## Small molecules in serum of healthy weaned piglets (Sus scrofa), HILIC positive-ion mode

These are untreated control piglets from a trial of an engineered Bacillus subtilis that secretes the antimicrobial peptide KR32, tested as protection against enterotoxigenic Escherichia coli K88 diarrhoea after weaning. The animals received neither the pathogen nor the probiotic. Their serum was extracted with cold methanol, acetonitrile and water and profiled by untargeted HILIC LC-MS in positive-ion mode.

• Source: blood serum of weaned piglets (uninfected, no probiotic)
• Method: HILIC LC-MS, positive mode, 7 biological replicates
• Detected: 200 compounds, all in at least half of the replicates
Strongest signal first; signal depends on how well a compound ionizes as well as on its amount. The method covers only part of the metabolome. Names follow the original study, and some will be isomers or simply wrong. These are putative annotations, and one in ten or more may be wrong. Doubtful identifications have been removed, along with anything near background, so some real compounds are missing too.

| rank | metabolite |
| --- | --- |
| 1 | Hypoxanthine |
| 2 | Betaine |
| 3 | Creatinine |
| 4 | Choline |
| 5 | Glutamine |
| 6 | LPC 16:0 |
| 7 | Creatine |
| 8 | N-Acetylornithine |
| 9 | Glutamic acid |
| 10 | Proline |
| 11 | Phenylalanine |
| 12 | Carnitine |
| 13 | Citrulline |
| 14 | Glycerophosphocholine |
| 15 | PC 18:1_18:1 |
| 16 | Isoleucine |
| 17 | PC 16:0_18:1 |
| 18 | Arginine |
| 19 | LPC 18:1 |
| 20 | Valine |
| 21 | Lysine |
| 22 | Dimethylarginine |
| 23 | Guanine |
| 24 | PC 16:0_22:6 |
| 25 | N6,N6,N6-Trimethyllysine |
| 26 | LPC 18:2 |
| 27 | Allantoin |
| 28 | Cytidine |
| 29 | PC 18:1_18:2 |
| 30 | 3-Ureidopropionic acid |
| 31 | LPC 20:4 |
| 32 | Pantothenic acid |
| 33 | Threonine |
| 34 | 2-Aminoadipic acid |
| 35 | Alanine |
| 36 | Histidine |
| 37 | CAR 2:0 |
| 38 | PC 16:0_22:5 |
| 39 | Sphinganine |
| 40 | PC 18:0_22:6 |
| 41 | Taurine |
| 42 | Asparagine |
| 43 | Tyrosine |
| 44 | N1-Acetylspermidine |
| 45 | Carnosine |
| 46 | Nicotinamide |
| 47 | Tryptophan |
| 48 | 1-Methylhistidine |
| 49 | 7-Methylguanine |
| 50 | CAR 3:0 |
| 51 | Imidazoleacetic acid |
| 52 | Ornithine |
| 53 | Serotonin |
| 54 | PC O-16:0/20:4 |
| 55 | Pseudouridine |
| 56 | 2-Aminobutyric acid |
| 57 | PC P-18:0/20:4 |
| 58 | PC 16:0_16:0 |
| 59 | LPE 18:0 |
| 60 | Guanidoacetic acid |
| 61 | Methionine |
| 62 | Inosine |
| 63 | LPC O-16:0 |
| 64 | Pipecolic acid |
| 65 | Aspartic acid |
| 66 | Indole |
| 67 | PC 16:0_18:3 |
| 68 | N6-Acetyllysine |
| 69 | 4-Acetamidobutanoic acid |
| 70 | PE P-18:0/22:6 |
| 71 | PC O-18:0/18:2 |
| 72 | Glycerophosphoethanolamine |
| 73 | Urocanic acid |
| 74 | PC 18:1_22:6 |
| 75 | PC 18:0_22:5 |
| 76 | Uracil |
| 77 | Glycocholic acid |
| 78 | SM with a 16:0 acyl chain |
| 79 | Bilirubin |
| 80 | Methionine sulfoxide |
| 81 | PC O-18:0/20:4 |
| 82 | Phenylacetylglycine |
| 83 | Methylimidazoleacetic acid |
| 84 | LPC 18:3 |
| 85 | PC O-16:0/18:2 |
| 86 | Homocitrulline |
| 87 | Putrescine |
| 88 | PE 18:0_22:4 |
| 89 | Cystine |
| 90 | PC P-16:0/18:2 |
| 91 | PC P-16:0/16:0 |
| 92 | LPC O-18:0 |
| 93 | Pro-Leu |
| 94 | LPE 18:1 |
| 95 | PE 18:0_20:4 |
| 96 | Xanthine |
| 97 | Taurocholic acid |
| 98 | LPC 17:1 |
| 99 | Homocysteine |
| 100 | LPC 16:1 |
| 101 | PC 14:0_18:1 |
| 102 | 2-Methylguanosine |
| 103 | LPC P-16:0 |
| 104 | Thymidine |
| 105 | Adenine |
| 106 | Oleoyl ethanolamide |
| 107 | Sphingosine |
| 108 | PE 18:1_18:1 |
| 109 | CAR 5:0 |
| 110 | PE P-18:0/18:2 |
| 111 | PE 18:0_18:1 |
| 112 | PE P-18:0/18:1 |
| 113 | Palmitoylethanolamide |
| 114 | LPE 16:0 |
| 115 | LPE 22:6 |
| 116 | Anserine |
| 117 | PE 18:0_22:6 |
| 118 | Ala-Ala |
| 119 | Hippuric acid |
| 120 | CAR 16:0 |
| 121 | N-Acetylneuraminic acid |
| 122 | Glutamylglycine |
| 123 | PE 18:1_20:4 |
| 124 | N-Glycolylneuraminic acid |
| 125 | N2,N2-Dimethylguanosine |
| 126 | Glutarylcarnitine |
| 127 | PE 18:0_22:5 |
| 128 | PE 16:0_22:6 |
| 129 | gamma-Glu-Leu |
| 130 | Hypotaurine |
| 131 | Hexanoylglycine |
| 132 | Deoxycytidine |
| 133 | Nicotinic acid |
| 134 | N-Acetylarginine |
| 135 | LPE 16:1 |
| 136 | EPA |
| 137 | CAR 18:2 |
| 138 | LPE P-16:0 |
| 139 | N-Acetylglutamine |
| 140 | PE P-16:0/22:6 |
| 141 | Asp-Leu |
| 142 | Deoxyuridine |
| 143 | Biotin |
| 144 | PE 18:1_18:2 |
| 145 | 7-Methylguanosine |
| 146 | FA 20:3 |
| 147 | CAR 10:1 |
| 148 | PE 16:0_18:2 |
| 149 | Kynurenine |
| 150 | FA 22:4 |
| 151 | SM 18:1;O2/24:1 |
| 152 | CAR 8:0 |
| 153 | FA 20:2 |
| 154 | Guanosine |
| 155 | 4-Guanidinobutanoic acid |
| 156 | PE 16:0_18:1 |
| 157 | S-Adenosylhomocysteine |
| 158 | Spermidine |
| 159 | CAR 10:0 |
| 160 | CAR 5:0;OH |
| 161 | S1P 18:1;O2 |
| 162 | 5-Hydroxylysine |
| 163 | CAR 16:1 |
| 164 | 4-Hydroxyphenylacetylglycine |
| 165 | SM 18:1;O2/18:0 |
| 166 | SM 18:2;O2/24:1 |
| 167 | PE P-16:0/20:4 |
| 168 | Pyridoxal |
| 169 | FA 20:1 |
| 170 | Indolylacryloylglycine |
| 171 | PE 16:0_20:4 |
| 172 | Gly-Pro |
| 173 | Glutathione |
| 174 | Ergothioneine |
| 175 | Pyridoxamine |
| 176 | N-Acetylhistidine |
| 177 | Adenosine |
| 178 | 3-Hydroxybutyrylcarnitine |
| 179 | N-Acetyltryptophan |
| 180 | Gly-Ser |
| 181 | Docosahexaenoic acid |
| 182 | Ala-Ser |
| 183 | Glu-Pro |
| 184 | Biliverdin |
| 185 | Genistein 4'-O-glucuronide |
| 186 | N-Acetylphenylalanine |
| 187 | SM 40:1;O2 |
| 188 | Cortisol |
| 189 | Cer 18:1;O2/16:0 |
| 190 | SM 18:1;O2/20:1 |
| 191 | Cer 18:1;O2/24:1 |
| 192 | SM 38:1;O2 |
| 193 | SM 18:1;O2/22:1 |
| 194 | gamma-Glu-Tyr |
| 195 | Arg-Glu |
| 196 | PC 18:0_22:4 |
| 197 | SM 18:1;O2/23:0 |
| 198 | Glycitein |
| 199 | Arg-Ala |
| 200 | HexCer 18:1;O2/16:0 |

Hypoxanthine ranks first, and serum levels of it can rise after collection through purine breakdown in blood cells, so its position may partly reflect handling. Below it come small quaternary amines and nitrogen metabolites such as betaine, creatinine, choline and creatine, together with lysophosphatidylcholines and phosphatidylcholines, which ionize strongly in positive mode.